## Lipid levels across WHO grades I, II and III of human meningioma (negative-mode LC-MS)

Meningiomas are graded as benign (I), atypical (II) or anaplastic (III), with aggressiveness rising with grade. Flash-frozen resected tumours of each grade were profiled by untargeted reversed-phase LC-MS lipidomics in negative ion mode.

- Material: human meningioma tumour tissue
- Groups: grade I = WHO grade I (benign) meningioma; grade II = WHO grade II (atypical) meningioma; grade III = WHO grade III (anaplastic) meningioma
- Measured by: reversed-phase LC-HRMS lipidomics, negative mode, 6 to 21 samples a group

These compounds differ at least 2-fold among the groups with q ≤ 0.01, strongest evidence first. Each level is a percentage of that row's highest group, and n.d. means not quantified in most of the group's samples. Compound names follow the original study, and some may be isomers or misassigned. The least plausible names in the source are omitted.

- PC 14:0_16:0  grade I = 27, grade II = 45, grade III = 100
- LPC 16:1  grade I = 26, grade II = 46, grade III = 100
- PE P-16:0/18:1  grade I = 100, grade II = 54, grade III = 35
- PE P-18:0/18:1  grade I = 100, grade II = 55, grade III = 41
- PC O-18:0/20:4  grade I = 40, grade II = 67, grade III = 100
- PC 16:0_16:1  grade I = 39, grade II = 59, grade III = 100

PC 14:0_16:0, PC 16:0_16:1, LPC 16:1 and the ether lipid PC O-18:0/20:4 are highest in grade III, with grade II in between. The ethanolamine plasmalogens PE P-16:0/18:1 and PE P-18:0/18:1 run the other way and are highest in grade I.